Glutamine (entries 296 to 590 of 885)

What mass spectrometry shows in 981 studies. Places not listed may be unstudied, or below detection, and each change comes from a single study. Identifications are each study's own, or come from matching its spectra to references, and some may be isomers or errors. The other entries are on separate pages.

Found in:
* vitreous humor (Homo sapiens); 1 study
* biliary organoids (Homo sapiens); 1 study
* Hep3B cells (Homo sapiens); 1 study
* SH-SY5Y cells (Homo sapiens); 1 study
* gastric cancer cell lines (Homo sapiens); 1 study
* AGS cells (Homo sapiens with Helicobacter pylori); 1 study
* AGS cells (Homo sapiens with Helicobacter pylori with Latilactobacillus sakei); 1 study
* H1975 cells (Homo sapiens); 1 study
* breast (Homo sapiens); 1 study
* bronchial epithelial lining fluid (Homo sapiens); 1 study
* Ramos cells (Homo sapiens); 1 study
* colorectal cancer organoids (Homo sapiens); 1 study
* B cells (Homo sapiens); 1 study
* B cells (Homo sapiens with Human gammaherpesvirus 4); 1 study
* PC-3M cells (Homo sapiens); 1 study
* ciPTEC cells (Homo sapiens); 1 study
* sweat (Homo sapiens); 1 study
* Calu-3 cells (Homo sapiens); 1 study
* blood plasma (Homo sapiens with Plasmodium falciparum); 1 study
* skin (Homo sapiens); 1 study
* HEK293T cells (Homo sapiens); 1 study
* patient-derived xenograft tumor (Homo sapiens with Mus musculus); 1 study
* breast tumor (Homo sapiens); 1 study
* meconium (Homo sapiens); 1 study
* leukocytes (Homo sapiens); 1 study
* HepaRG cells (Homo sapiens); 1 study
* hepatocytes (Homo sapiens); 1 study
* cerebrospinal fluid (Homo sapiens with Trypanosoma brucei); 1 study
* blood plasma (Homo sapiens with Trypanosoma brucei); 1 study
* MIA PaCa-2 cells (Homo sapiens); 1 study
* uterine fluid (Homo sapiens); 1 study
* SCC13 cells (Homo sapiens); 1 study
* semen (Homo sapiens); 1 study
* MCF-7 cells (Homo sapiens); 1 study
* HSC-3 cells (Homo sapiens); 1 study
* ciPTEC-14.4 cells (Homo sapiens); 1 study
* NCI-H295R cells (Homo sapiens); 1 study
* activated T cells (Homo sapiens); 1 study
* milk (Homo sapiens); 1 study
* cervicovaginal fluid (Homo sapiens); 1 study
* glioblastoma xenograft (Homo sapiens with Mus musculus); 1 study
* neuroepithelial stem cells (Homo sapiens); 1 study
* HepG2 cells (Homo sapiens); 1 study
* H9 embryonic stem cells (Homo sapiens); 1 study
* Jurkat cells (Homo sapiens); 1 study
* MOLT-16 cells (Homo sapiens); 1 study
* regulatory T cells (Homo sapiens); 1 study
* ascending aorta (Homo sapiens); 1 study
* colorectum (Homo sapiens); 1 study
* OVCAR-8 cells (Homo sapiens); 1 study
* 786-O cells (Homo sapiens); 1 study
* in vitro-differentiated adipocytes (Homo sapiens); 1 study
* pancreas (Homo sapiens); 1 study
* Panc 10.05 cells (Homo sapiens); 1 study
* leaf (Hordeum vulgare); 1 study
* ISE6 cells (Ixodes scapularis); 1 study
* ISE6 cells (Ixodes scapularis with Anaplasma phagocytophilum); 1 study
* ISE6 cells (Ixodes scapularis with Borrelia burgdorferi); 1 study
* ISE6 cells (Ixodes scapularis with Rickettsia buchneri); 1 study
* leaf (Kandelia obovata); 1 study
* mycelium (Kitasatospora aureofaciens); 1 study
* leaf (Knautia arvensis); 1 study
* fine root (Knautia arvensis); 1 study
* cultured cells (Lactiplantibacillus plantarum); 1 study
* fermented milk (Lactococcus lactis with Bos taurus); 1 study
* whey (Lactococcus lactis with Bos taurus); 1 study
* leaf (Lathyrus pratensis); 1 study
* fine root (Lathyrus pratensis); 1 study
* promastigotes (Leishmania lainsoni); 1 study
* axenic amastigotes (Leishmania lainsoni); 1 study
* whole plant (Lemna aequinoctialis); 1 study
* hemolymph plasma (Litopenaeus vannamei with Vibrio parahaemolyticus); 1 study
* leaf (Lotus corniculatus); 1 study
* fine root (Lotus corniculatus); 1 study
* shoot (Lotus japonicus); 1 study
* bud (Lycium barbarum); 1 study
* forewing (Lycorma delicatula); 1 study
* anterior insular cortex (Macaca fascicularis); 1 study
* parietal cortex (Macaca fascicularis); 1 study
* primary visual cortex (Macaca fascicularis); 1 study
* colon (Macaca fascicularis); 1 study
* blood plasma (Macaca fascicularis with Plasmodium knowlesi); 1 study
* bone marrow plasma (Macaca fascicularis with Plasmodium knowlesi); 1 study
* blood plasma (Macaca mulatta with Plasmodium coatneyi); 1 study
* bone marrow plasma (Macaca mulatta with Plasmodium knowlesi); 1 study
* cerebrospinal fluid (Macaca mulatta with Plasmodium knowlesi); 1 study
* hemolymph (Macrobrachium rosenbergii); 1 study
* flower bud (Malus domestica); 1 study
* thallus (Mannia fragrans); 1 study
* leaf (Medicago sativa); 1 study
* seed (Medicago truncatula); 1 study
* leaf (Medicago x varia); 1 study
* fine root (Medicago x varia); 1 study
* cultured cells (Mesorhizobium metallidurans); 1 study
* cultured cells (Mesotaenium endlicherianum); 1 study
* cultured cells (Microcystis aeruginosa); 1 study
* intestinal contents (Micropterus salmoides); 1 study
* acute myeloid leukemia cells (Mus musculus); 1 study
* glioblastoma (Mus musculus); 1 study
* chondrocytes (Mus musculus); 1 study
* duodenal contents (Mus musculus); 1 study
* jejunal contents (Mus musculus); 1 study
* ileal contents (Mus musculus); 1 study
* feces (Mus musculus with Romboutsia ilealis); 1 study
* lung (Mus musculus with Aspergillus fumigatus); 1 study
* brown adipocytes (Mus musculus); 1 study
* sperm (Mus musculus); 1 study
* skin (Mus musculus); 1 study
* blood (Mus musculus); 1 study
* stomach (Mus musculus); 1 study
* dorsal skin (Mus musculus); 1 study
* feces (Mus musculus with Chlamydia muridarum); 1 study
* C2C12 cells (Mus musculus); 1 study
* oral squamous cell carcinoma (Mus musculus); 1 study
* femur (Mus musculus); 1 study
* heart left ventricle (Mus musculus); 1 study
* eosinophils (Mus musculus); 1 study
* feces (Mus musculus with Rhizopus microsporus); 1 study
* Kupffer cells (Mus musculus); 1 study
* mammary tumor (Mus musculus); 1 study
* jejunum (Mus musculus); 1 study
* medial prefrontal cortex (Mus musculus); 1 study
* frontal lobe (Mus musculus); 1 study
* feces (Mus musculus with Limosilactobacillus fermentum); 1 study
* 4T1 tumor (Mus musculus); 1 study
* KPC cells (Mus musculus); 1 study
* MSIE cells (Mus musculus); 1 study
* MC3T3-E1 cells (Mus musculus); 1 study
* left ventricle (Mus musculus); 1 study
* mammary epithelial organoids (Mus musculus); 1 study
* CD4+ T cells (Mus musculus); 1 study
* colorectal tumor (Mus musculus); 1 study
* subcutaneous adipose tissue (Mus musculus); 1 study
* proximal tubular epithelial cells (Mus musculus); 1 study
* colonic contents (Mus musculus); 1 study
* J2 macrophages (Mus musculus); 1 study
* J2 macrophages (Mus musculus with Cowpox virus); 1 study
* gut contents (Mus musculus); 1 study
* intestinal contents (Mus musculus with Escherichia coli); 1 study
* NIH-3T3 cells (Mus musculus); 1 study
* small intestinal content (Mus musculus); 1 study
* lens (Mus musculus); 1 study
* lens fiber cells (Mus musculus); 1 study
* epididymal white adipose tissue (Mus musculus); 1 study
* visceral white adipose tissue (Mus musculus); 1 study
* embryonic stem cells (Mus musculus); 1 study
* prostate (Mus musculus); 1 study
* fetal serum (Mus musculus); 1 study
* Th1 cells (Mus musculus); 1 study
* B cells (Mus musculus); 1 study
* entorhinal cortex (Mus musculus); 1 study
* primary visual cortex (Mus musculus); 1 study
* embryonic fibroblasts (Mus musculus); 1 study
* induced renal tubular epithelial cells (Mus musculus); 1 study
* mIMCD-3 cells (Mus musculus); 1 study
* peritoneal macrophages (Mus musculus); 1 study
* hematopoietic stem cells (Mus musculus); 1 study
* renal cortex (Mus musculus); 1 study
* renal medulla (Mus musculus); 1 study
* macrophages (Mus musculus); 1 study
* striatum (Mus musculus); 1 study
* blood serum (Mus musculus with Babesia microti); 1 study
* articular cartilage (Mus musculus); 1 study
* bone marrow stromal cells (Mus musculus); 1 study
* bone marrow monocytes (Mus musculus); 1 study
* cultured cells (Mycobacterium tuberculosis); 1 study
* cultured cells (Mycolicibacterium smegmatis); 1 study
* leaf (Nicotiana benthamiana); 1 study
* leaf (Nicotiana tabacum with Bacillus velezensis); 1 study
* leaf (Nicotiana tabacum with Enterobacter hormaechei); 1 study
* root (Nicotiana tabacum); 1 study
* cultured cells (Nostoc sp.); 1 study
* blood serum (Oreochromis niloticus); 1 study
* aortic valve (Oryctolagus cuniculus); 1 study
* blood plasma (Oryctolagus cuniculus); 1 study
* longissimus dorsi muscle (Oryctolagus cuniculus); 1 study
* abdominal aorta (Oryctolagus cuniculus); 1 study
* leaf (Osmanthus fragrans); 1 study
* rumen fluid (Ovis aries); 1 study
* feces (Ovis aries); 1 study
* milk (Ovis aries); 1 study
* root (Paeonia lactiflora); 1 study
* fruit (Panax ginseng); 1 study
* root (Panicum virgatum with Laccaria bicolor); 1 study
* feces (Panthera tigris altaica); 1 study
* rhizome (Paris fargesii); 1 study
* rhizome (Paris forrestii); 1 study
* rhizome (Paris polyphylla); 1 study
* rhizome (Paris polyphylla var. yunnanensis); 1 study
* gill (Penaeus vannamei); 1 study
* hepatopancreas (Penaeus vannamei); 1 study
* mycelium (Penicillium italicum); 1 study
* leaf (Piper sarmentosum); 1 study
* flower (Piper sarmentosum); 1 study
* root (Piper sarmentosum); 1 study
* stem (Piper sarmentosum); 1 study
* leaf (Pisum sativum); 1 study
* hemolymph (Plagiodera versicolora); 1 study
* fruiting body (Pleurotus geesteranus); 1 study
* leaf (Populus deltoides); 1 study
* phloem (Populus deltoides); 1 study
* phloem (Populus tremula); 1 study
* cambium (Populus tremula); 1 study
* expanding xylem (Populus tremula); 1 study
* mature xylem (Populus tremula); 1 study
* root (Populus tremula × Populus tremuloides); 1 study
* leaf (Prunella vulgaris); 1 study
* fine root (Prunella vulgaris); 1 study
* root (Prunus mume with Prunus persica); 1 study
* root (Prunus mume); 1 study
* leaf (Ranunculus acris); 1 study
* fine root (Ranunculus acris); 1 study
* brain (Rattus norvegicus); 1 study
* colon (Rattus norvegicus); 1 study
* esophagus (Rattus norvegicus); 1 study
* lung (Rattus norvegicus); 1 study
* kidney (Rattus norvegicus); 1 study
* myocardium (Rattus norvegicus); 1 study
* trigeminal nucleus caudalis (Rattus norvegicus); 1 study
* left ventricle (Rattus norvegicus); 1 study
* INS-1 cells (Rattus norvegicus); 1 study
* CTX TNA2 cells (Rattus norvegicus); 1 study
* NRK-49F cells (Rattus norvegicus); 1 study
* thallus (Reboulia hemisphaerica); 1 study
* feces (Rhinolophus ferrumequinum); 1 study
* thallus (Riccia bifurca); 1 study
* thallus (Riccia canaliculata); 1 study
* thallus (Riccia gothica); 1 study
* cultured cells (Ruegeria pomeroyi); 1 study
* bark (Salix integra); 1 study
* bark (Salix miyabeana); 1 study
* flower (Salix songarica); 1 study
* bark (Salix × jiangsuensis); 1 study
* gill (Scapharca subcrenata); 1 study
* shoot (Secale cereale); 1 study
* intestine (Seriola dumerili); 1 study
* midgut (Sesamia inferens); 1 study
* liver (Silurus meridionalis); 1 study
* intestinal contents (Siniperca chuatsi); 1 study
* cultured cells (Skeletonema marinoi); 1 study
* root tip (Solanum lycopersicum); 1 study
* fruit (Solanum lycopersicum); 1 study
* ovary (Solanum lycopersicum); 1 study
* leaf (Solanum tuberosum); 1 study
* whole plant (Spirodela polyrhiza); 1 study
* biofilm (Staphylococcus aureus); 1 study
* cultured cells (Streptomyces ambofaciens); 1 study
* cultured cells (Streptomyces clavuligerus); 1 study
* embryo (Strongylocentrotus purpuratus); 1 study
* cultured cells (Sulfitobacter sp.); 1 study
* immature Sertoli cells (Sus scrofa); 1 study
* oocytes (Sus scrofa); 1 study
* Sertoli cells (Sus scrofa); 1 study
* cecal content (Sus scrofa); 1 study
* cervix (Sus scrofa); 1 study
* endometrium (Sus scrofa); 1 study
* colon contents (Sus scrofa); 1 study
* placenta (Sus scrofa); 1 study
* milk (Sus scrofa); 1 study
* liver (Sus scrofa); 1 study
* longissimus dorsi muscle (Sus scrofa); 1 study
* jejunal contents (Sus scrofa); 1 study
* cultured cells (Synechococcus sp.); 1 study
* leaf (Taraxacum officinale); 1 study
* fine root (Taraxacum officinale); 1 study
* pupa (Telenomus remus); 1 study
* larva (Thitarodes xiaojinensis with Ophiocordyceps sinensis); 1 study
* feces (Trachemys scripta elegans); 1 study
* fruiting body (Tremella fuciformis); 1 study
* fine root (Trisetum flavescens); 1 study
* spike (Triticum aestivum); 1 study
* grain flour (Triticum aestivum); 1 study
* anther (Triticum aestivum with Fusarium graminearum); 1 study
* grain (Triticum aestivum); 1 study
* leaf (Triticum aestivum with Zymoseptoria tritici); 1 study
* grain (Triticum turgidum); 1 study
* semen (Tursiops truncatus); 1 study
* seminal plasma (Tursiops truncatus); 1 study
* mycelium (Verticillium dahliae); 1 study
* cultured cells (Vibrio parahaemolyticus); 1 study
* leaf (Vicia cracca); 1 study
* fine root (Vicia cracca); 1 study
* seed (Vicia faba); 1 study
* flower (Vitex negundo); 1 study
* stem (Vitex negundo); 1 study
* leaf (Vitex negundo); 1 study
* grape must (Vitis vinifera with Saccharomyces cerevisiae); 1 study
* cane (Vitis vinifera); 1 study
* leaf (Zea mays); 1 study
* salt marsh sediment (microbial community); 1 study
* grassland soil (microbial community); 1 study
* pasture forage (microbial community); 1 study
* forest soil (microbial community); 1 study
* soil (microbial community with Glycine max); 1 study
* cultured cells (microbial community); 1 study